Title: Rutin

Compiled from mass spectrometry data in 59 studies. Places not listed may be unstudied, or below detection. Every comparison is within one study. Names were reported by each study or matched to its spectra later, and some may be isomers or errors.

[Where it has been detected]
* leaf (Camellia sinensis): 3 studies
* needle (Cryptomeria fortunei): 3 studies
* leaf (Solanum lycopersicum): 3 studies
* leaf (Ginkgo biloba): 2 studies
* fruit and vegetable juice (Malus domestica with Brassica oleracea with Rubus fruticosus with Citrus aurantiifolia with Zingiber officinale): 2 studies
* fruit (Solanum lycopersicum): 2 studies
* leaf (Vitis vinifera): 2 studies
* leaf (Ageratum conyzoides): 1 study
* leaf (Aldama arenaria): 1 study
* leaf (Aldama robusta): 1 study
* leaf (Amaranthus caudatus): 1 study
* leaf (Amaranthus cruentus): 1 study
* leaf (Amaranthus hypochondriacus): 1 study
* leaf (Arctium lappa): 1 study
* leaf (Arnica montana): 1 study
* leaf (Baccharis albilanosa): 1 study
* whole organism (Bombyx mori): 1 study
* leaf (Bougainvillea spectabilis): 1 study
* leaf (Calea cuneifolia): 1 study
* tea infusion (Camellia sinensis): 1 study
* shoot apical meristem (Carica papaya): 1 study
* seed (Chenopodium album): 1 study
* seed (Chenopodium formosanum): 1 study
* seed (Chenopodium quinoa): 1 study
* leaf (Chuquiraga spinosa): 1 study
* fruit pith (Citrus reticulata): 1 study
* whole plant (Cremastra appendiculata): 1 study
* leaf (Dasyphyllum brasiliense): 1 study
* flower (Dendrobium officinale): 1 study
* floral nectar (Eriobotrya japonica): 1 study
* honey (Eriobotrya japonica): 1 study
* leaf (Espeletia spp.): 1 study
* fruit (Fragaria × ananassa): 1 study
* root (Gossypium hirsutum): 1 study
* leaf (Kandelia obovata): 1 study
* leaf (Lychnophora salicifolia): 1 study
* bud (Lycium barbarum): 1 study
* leaf (Nicotiana attenuata): 1 study
* leaf (Nicotiana benthamiana): 1 study
* leaf (Nicotiana tabacum with Bacillus velezensis): 1 study
* flower (Oldenlandia corymbosa): 1 study
* fruit (Oldenlandia corymbosa): 1 study
* root (Oldenlandia corymbosa): 1 study
* stem (Oldenlandia corymbosa): 1 study
* leaf (Oldenlandia corymbosa): 1 study
* flower (Oldenlandia diffusa): 1 study
* fruit (Oldenlandia diffusa): 1 study
* root (Oldenlandia diffusa): 1 study
* leaf (Osmanthus fragrans): 1 study
* root (Peucedanum praeruptorum): 1 study
* stem (Peucedanum praeruptorum): 1 study
* leaf (Peucedanum praeruptorum): 1 study
* flower (Peucedanum praeruptorum): 1 study
* leaf (Populus deltoides): 1 study
* phloem (Populus deltoides): 1 study
* in vitro shoots (Populus nigra): 1 study
* root (Prunus mume with Prunus persica): 1 study
* root (Prunus mume): 1 study
* callus (Rhododendron bailiense): 1 study
* berry (Ribes nigrum): 1 study
* bark (Salix integra): 1 study
* bark (Salix miyabeana): 1 study
* bark (Salix × jiangsuensis): 1 study
* leaf (Smallanthus sonchifolius): 1 study
* root tip (Solanum lycopersicum): 1 study
* shoot (Solanum tuberosum): 1 study
* leaf (Solanum tuberosum): 1 study
* leaf (Solanum tuberosum with Phytophthora infestans): 1 study
* grain (Triticum aestivum): 1 study
* bark (Ulmus parvifolia): 1 study
* seed (Ulmus parvifolia): 1 study
* leaf (Vernonanthura beyrichii): 1 study
* flower (Vitex negundo): 1 study
* stem (Vitex negundo): 1 study
* leaf (Vitex negundo): 1 study
* cane (Vitis vinifera): 1 study
* berry (Vitis vinifera): 1 study
* pasture forage (microbial community): 1 study
* rhizosphere (microbial community with Nicotiana tabacum): 1 study

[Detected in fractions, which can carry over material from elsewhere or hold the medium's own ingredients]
* flower, culture medium (Dendrobium officinale): 1 study
* fruit, extracellular vesicles (Hippophae rhamnoides): 1 study

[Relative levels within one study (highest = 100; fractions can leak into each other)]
* Vitex negundo: stem 100, leaf 37, flower 13

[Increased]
* leaves of field-grown Vitis vinifera 'Malvasia Fina' vines; esca scorched vs chlorotic leaves: 1.5x (n=6)
* leaves of field-grown Smallanthus sonchifolius (yacón) plants; 90 days vs 15 days after sprouting: 100x (n=3)
* roots of Stylosanthes guianensis grown in acidic soil; Bradyrhizobium LZ3-2 inoculation vs uninoculated, 60 days in acidic soil: 4.9x (n=3)

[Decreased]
* mature loquat (Eriobotrya japonica) honey made by honey bees vs floral nectar of loquat (Eriobotrya japonica); loquat honey vs loquat nectar: 2.1x (n=3)
* leaves of 2-month-old greenhouse-grown Amaranthus cruentus plants; cultivar Hopi Red Dye vs Golden Giant: 13x (n=3)
* leaves of field-grown Vitis vinifera 'Malvasia Fina' vines; esca chlorotic leaves vs healthy vines: 1.9x (n=6)
* root graft interface of Prunus mume 'Longyan' grafted plants; Prunus mume rootstock vs Prunus persica rootstock: 13x (n=6)
* roots of Peucedanum praeruptorum plants; flowering vs vegetative stage (root): 3.1x (n=3)
* roots of Peucedanum praeruptorum plants; fruiting vs vegetative stage (root): 3.6x (n=3)

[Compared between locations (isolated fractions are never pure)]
* Oldenlandia corymbosa; flower vs leaf: 59x higher (n=6)
* Oldenlandia diffusa; flower vs leaf: 13x higher (n=6)
* Vitex negundo; flower vs stem: 5.1x lower (n=3)
* Oldenlandia diffusa; fruit vs flower: 1.8x higher (n=6)
* Oldenlandia diffusa; leaf vs root: 6.7x lower (n=6)
* Oldenlandia diffusa; stem vs root: 7.8x lower (n=6)
* Oldenlandia corymbosa; stem vs root: quantified only in O. corymbosa stem (n=6)
* Vitex negundo; stem vs leaf: 3.4x higher (n=3)